Title: Tomato fruit of the nor mutant versus wild-type Ailsa Craig at 54 days after anthesis

The non-ripening (nor) mutation affects a NAC-family transcription factor that is required for normal tomato ripening. nor fruit in the Ailsa Craig background were compared with wild-type fruit of the same age. By this age wild-type fruit have begun to ripen, while nor fruit remain unripe. Polar extracts were profiled by reversed-phase LC-MS/MS in negative ion mode.

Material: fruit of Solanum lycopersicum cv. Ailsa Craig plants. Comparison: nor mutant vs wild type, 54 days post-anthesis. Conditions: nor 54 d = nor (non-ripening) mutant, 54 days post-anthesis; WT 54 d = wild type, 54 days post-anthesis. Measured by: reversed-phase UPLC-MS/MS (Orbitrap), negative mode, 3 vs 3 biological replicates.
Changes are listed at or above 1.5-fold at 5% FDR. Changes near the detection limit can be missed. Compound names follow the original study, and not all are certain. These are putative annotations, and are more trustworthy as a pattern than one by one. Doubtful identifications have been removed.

Of 24 compounds compared, none was higher and 4 lower in “nor 54 d” than in “WT 54 d”.

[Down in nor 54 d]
Adenosine: 12-fold, 3/3 agree; 2-Oxoglutaric acid: 11-fold, 3/3 agree; Glutamic acid: 5.2-fold, 3/3 agree; Uridine: 2.7-fold, 3/3 agree.

Glutamate and its precursor 2-oxoglutarate are both lower in nor fruit, along with the nucleosides adenosine and uridine. Young rin and Cnr fruit show a similar pattern, so these differences mark the missing ripening transition rather than a gene-specific effect.